## Negative-ion lipid profile of liver from male ICR mice on a control diet

Livers were taken from male ICR mice kept on a standard control diet and given daily saline by gavage. These mice were the healthy reference arm of a study on diet-induced hyperlipidemia. Lipids were extracted with methanol and MTBE, then measured by reverse-phase LC-MS/MS in negative-ion mode, which favours acidic and ethanolamine-containing phospholipids.

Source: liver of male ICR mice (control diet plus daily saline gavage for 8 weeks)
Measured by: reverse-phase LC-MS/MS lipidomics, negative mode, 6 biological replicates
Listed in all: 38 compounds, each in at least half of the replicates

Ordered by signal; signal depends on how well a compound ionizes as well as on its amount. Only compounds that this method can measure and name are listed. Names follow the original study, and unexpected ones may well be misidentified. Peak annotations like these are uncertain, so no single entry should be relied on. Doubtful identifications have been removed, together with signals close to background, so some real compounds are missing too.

Rank	Compound
1	PE 18:0_18:2
2	PE 16:0_22:5
3	PE P-16:0/20:4
4	PE P-18:1/20:4
5	PC 16:0_22:4
6	PE P-16:0/22:6
7	LPI 20:4
8	CL 18:2_18:2_18:2_18:2
9	PG 18:0_18:2
10	PC O-16:0_20:4
11	CL 18:1_18:2_18:2_18:2
12	PE 16:0_22:4
13	FA 22:4
14	PE P-18:0/22:5
15	PI 16:0_20:3
16	CL 16:1_18:2_18:2_18:2
17	PC P-16:0/20:4
18	PC O-16:0/22:6
19	PE O-16:0_20:4
20	PE P-16:0/18:2
21	PG 16:0_20:4
22	PI 18:0_22:4
23	PG 18:0_18:1
24	PI 18:0_22:6
25	PI 18:0_18:2
26	CL 18:1_18:1_18:2_18:2
27	PG 16:0_16:1
28	LPI 16:0
29	PS 16:0_22:6
30	PG 18:0_22:6
31	PS 16:0_20:4
32	CL 18:2_18:2_18:2_22:6
33	LPG 18:0
34	PG 16:0_22:6
35	LPI 18:2
36	PI 18:0_22:5
37	PS 18:1_20:4
38	LPS 18:0

Ethanolamine phospholipids lead the list, including several plasmalogens (PE P-) that carry arachidonate or docosahexaenoate. Cardiolipins with mostly linoleoyl (18:2) chains, the typical mitochondrial form in liver, are also prominent. Relative signal in negative mode depends on how readily each lipid class ionizes, so ranks compare best within a class.